## Mouse liver polar metabolites after low-dose etomidate versus untreated controls (positive-mode HILIC)

Etomidate is an imidazole-based intravenous anaesthetic that potentiates GABA-A receptors and has rewarding effects in conditioned place preference tests. In this comparison, mice given a low dose were set against control mice without etomidate. Right liver lobes were profiled by untargeted HILIC LC-MS in positive ion mode.

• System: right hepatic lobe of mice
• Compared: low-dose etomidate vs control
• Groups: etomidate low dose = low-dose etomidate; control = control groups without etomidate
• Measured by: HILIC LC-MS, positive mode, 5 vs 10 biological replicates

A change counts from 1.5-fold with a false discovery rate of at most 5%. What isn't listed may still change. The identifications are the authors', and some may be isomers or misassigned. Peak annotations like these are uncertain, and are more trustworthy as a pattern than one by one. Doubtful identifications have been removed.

Of 185 compounds tested, 6 were higher and 6 lower in “etomidate low dose” than in “control”.

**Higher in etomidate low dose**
Metabolite	Factor	q
Trimethylamine N-oxide	11-fold	0.0009
Phosphocholine	2.9-fold	0.02
CAR 5:0	2.4-fold	0.04
4-Guanidinobutanoic acid	2.2-fold	0.04
ATP	1.9-fold	0.02
N-Acetylarginine	1.8-fold	0.03

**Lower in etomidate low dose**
Name	Factor	q
3-Methylglutarylcarnitine	2.4-fold	0.01
PC 32:2	1.9-fold	0.01
LPC 16:1	1.8-fold	0.02
Pro-Hyp	1.8-fold	0.05
PC 40:8	1.7-fold	0.04
LPE 16:1	1.7-fold	0.04

The largest change is a rise in trimethylamine N-oxide. This compound forms when the liver enzyme FMO3 oxidizes trimethylamine made by gut bacteria, so diet and microbiota can also influence it. Phosphocholine rises as well, while several lysophospholipids and phosphatidylcholines fall modestly.